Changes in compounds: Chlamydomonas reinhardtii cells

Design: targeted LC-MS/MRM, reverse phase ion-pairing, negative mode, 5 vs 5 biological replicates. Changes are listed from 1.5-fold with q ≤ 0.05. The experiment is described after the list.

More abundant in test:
metabolite	factor	replicates_agreeing	q
Glucose	5.8×	5/5	1e-07
Tryptophan	4.2×	5/5	0.0002

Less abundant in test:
compound	factor	replicates_agreeing	q
Shikimic acid	49×	5/5	5e-10
Glutamine	5.5×	5/5	3e-06
Glutathione disulfide	3.6×	5/5	2e-05
cis-Aconitic acid	3.1×	5/5	4e-06
NADH	2.8×	5/5	0.0002
Ribose 5-phosphate	2.8×	5/5	0.002
NAD+	2.7×	5/5	9e-05
2-Oxoglutaric acid	2.7×	5/5	2e-05
Glucose 6-phosphate	2.6×	5/5	0.001
Glutamic acid	2.5×	5/5	2e-05
Ribulose 5-phosphate or Xylulose 5-phosphate	2.4×	5/5	0.004
Asparagine	2.4×	5/5	9e-06
UDP-glucose	2.4×	5/5	0.002
Alanine	2.2×	5/5	9e-06
Erythrose 4-phosphate	2.1×	5/5	0.002
Glyceraldehyde 3-phosphate	2.1×	5/5	0.008
Fumaric acid	2×	5/5	0.002
Dihydroxyacetone phosphate	1.9×	5/5	0.007
Isocitric acid	1.8×	5/5	0.001
Malic acid	1.8×	5/5	0.001
Mannose 1-phosphate or Glucose 1-phosphate	1.8×	5/5	0.005

What differed: 14-day nutrient starvation vs 24 h growth, wild type. Wild-type Chlamydomonas reinhardtii cultures were sampled after 24 h of growth and again after 14 days without fresh medium, when the cells face prolonged nutrient starvation. Metabolites were extracted from lyophilized cells, measured by targeted ion-pair LC-MS/MS and normalized to dry weight.

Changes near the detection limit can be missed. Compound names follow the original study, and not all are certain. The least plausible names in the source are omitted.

Half the measured metabolites are lower after starvation, among them the nitrogen carriers glutamine, glutamate and asparagine, pentose phosphates, triose phosphates and TCA-cycle acids. Shikimic acid falls the most, while free glucose and tryptophan rise. Values are per dry weight, and the starved cells are also much older, so both composition changes and culture age contribute.